== LacCer 18:1;O2/18:0 ==

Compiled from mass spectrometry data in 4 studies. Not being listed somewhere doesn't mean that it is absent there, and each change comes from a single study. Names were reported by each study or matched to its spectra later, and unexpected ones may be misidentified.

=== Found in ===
• blood plasma (Homo sapiens) — 2 studies
• blood serum (Homo sapiens) — 1 study
• breast cancer cell lines (Homo sapiens) — 1 study